## Small molecules in serum from healthy adults (Homo sapiens), positive-mode HILIC LC-MS

Blood serum was taken from healthy adults who served as controls in a study of chronic non-atrophic gastritis, chronic atrophic gastritis and gastric cancer. Controls had no Helicobacter pylori infection or other disease affecting stomach function. Small polar molecules were extracted by acetonitrile protein precipitation and surveyed by untargeted hydrophilic-interaction chromatography with high-resolution mass spectrometry in positive ion mode.

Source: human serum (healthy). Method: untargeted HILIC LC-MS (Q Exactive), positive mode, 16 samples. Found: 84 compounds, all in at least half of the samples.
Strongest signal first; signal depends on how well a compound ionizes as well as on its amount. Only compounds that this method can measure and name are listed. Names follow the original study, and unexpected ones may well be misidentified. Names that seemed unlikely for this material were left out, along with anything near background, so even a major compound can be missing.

Rank,Molecule
1,Hypoxanthine
2,LPC 16:0
3,Creatinine
4,Valine
5,PC 16:0_18:2
6,LPC 18:2
7,Carnitine
8,Proline
9,Leucine
10,CAR 2:0
11,Phenylalanine
12,Stachydrine
13,LPC 20:4
14,PC 16:0_22:6
15,Tryptophan
16,Tyrosine
17,SM 18:1;O2/16:0
18,CAR 10:1
19,CAR 10:0
20,LPC 16:1
21,Taurine
22,CAR 8:0
23,LPC P-16:0
24,PC 18:1_22:6
25,LPC O-18:1
26,PC 18:0_22:6
27,LPC 22:6
28,Phenylacetylglutamine
29,CAR 3:0
30,Creatine
31,LPE 18:0
32,Sphinganine
33,CAR 18:2
34,CAR 14:1
35,PC P-16:0_18:2
36,Methionine
37,LPE 20:4
38,Uracil
39,Isovalerylglycine
40,CAR 12:0
41,CAR 16:0
42,Arginine
43,Leu-Pro
44,Uridine or Pseudouridine
45,Deoxycarnitine
46,Alanine
47,Nicotinamide
48,PC 18:0_22:5
49,LPE 16:0
50,LPE 22:6
51,LPC 20:2
52,LPC P-18:1
53,Glutamine
54,CAR 6:0
55,CAR 5:0
56,3-Hydroxydecanoylcarnitine
57,Kynurenine
58,Glycochenodeoxycholic acid
59,CAR 16:1
60,Lysine
61,Cortisol
62,CAR 14:0
63,Ergothioneine
64,CAR 18:0
65,LPC 20:0
66,PE P-16:0_22:6
67,"N2,N2-Dimethylguanosine"
68,Dimethylarginine
69,CAR 4:0;OH
70,5-Hydroxyindoleacetic acid
71,Ala-Leu
72,Leu-Val
73,Ornithine
74,Leu-Leu
75,Citrulline
76,Kynurenic acid
77,PE 16:0_22:6
78,Pyroglutamic acid
79,Theophylline
80,Methionine sulfoxide
81,Caffeine
82,cis-3'-Hydroxycotinine
83,Glycocholic acid
84,Acetaminophen sulfate

The strongest signals come from hypoxanthine, lysophosphatidylcholines, creatinine, valine and free carnitine, followed by other amino acids such as proline and leucine and a long series of acylcarnitines of different chain lengths. Hypoxanthine accumulates in blood after it is drawn, so its signal partly reflects how samples were handled. Compounds from diet, smoking and medication, such as stachydrine, caffeine, theophylline, a cotinine metabolite and acetaminophen sulfate, are also detected and reflect what individual donors were exposed to.